Metabolites annotated in needles of Pinus nigra saplings

Needles from the current-year terminal shoot of two-year-old black pine saplings of Austrian and Corsican origin were profiled by untargeted reverse-phase liquid chromatography–mass spectrometry. The saplings had been inoculated with Diplodia sapinea, a fungus that causes shoot blight and canker in pines, or mock-inoculated. Needles were collected 3, 8 and 21 days later from shoots away from the inoculation point, where any defence response would have to be systemic. The analysis focused on phenylpropanoid-derived compounds, and the names listed cover all samples together.

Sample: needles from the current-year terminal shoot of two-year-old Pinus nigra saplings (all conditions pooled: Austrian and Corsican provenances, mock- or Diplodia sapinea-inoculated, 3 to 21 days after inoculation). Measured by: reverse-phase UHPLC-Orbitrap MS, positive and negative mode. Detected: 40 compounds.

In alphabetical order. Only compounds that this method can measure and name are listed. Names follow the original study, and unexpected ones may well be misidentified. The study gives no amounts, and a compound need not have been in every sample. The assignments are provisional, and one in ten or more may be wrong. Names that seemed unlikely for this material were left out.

• 4-Hydroxycinnamic acid
• Abietadiene
• Abietatriene
• Abietic acid
• Abietic acid ol
• Abietinal
• Astilbin
• Astragalin
• Astringin
• Caffeic acid
• Catechin
• Coumaroyl glucoside
• Dihydrokaempferol
• Epicatechin
• Epigallocatechin
• Feruloyl glucoside
• Gallocatechin methyl ether
• Gallocatechin-epicatechin
• Hydroxybenzoyl glucoside
• Isolariciresinol glucoside
• Isorhamnetin 3-O-glucoside
• Isorhamnetin acetylglucoside
• Isorhamnetin p-coumaroylglucoside
• Kaempferol
• Kaempferol arabinoside
• Kaempferol feruloylglucoside
• Kaempferol p-coumaroylglucoside
• Kaempferol rhamnoside
• Lusitanicoside
• Naringenin
• Naringenin chalcone
• Naringenin glucoside
• Pinoresinol hexoside
• Polydatin
• Procyanidin C
• Prodelphinidin
• Quercetin di-p-coumaroylglucoside
• Quercetin glucoside
• Rhamnetin 3-galactoside
• Secoisolariciresinol pentoside

Most annotations are phenylpropanoid products: flavonols such as kaempferol, quercetin and isorhamnetin glycosides, often acylated with coumaroyl or feruloyl groups; flavan-3-ols and proanthocyanidins such as catechin, epicatechin, procyanidin C and prodelphinidin; lignans such as pinoresinol and isolariciresinol glycosides; and stilbene glucosides such as astringin. Abietane diterpenes typical of conifer resin, including abietic acid and abietadiene, were also annotated. These identities are putative assignments from an untargeted survey, and no amounts are given.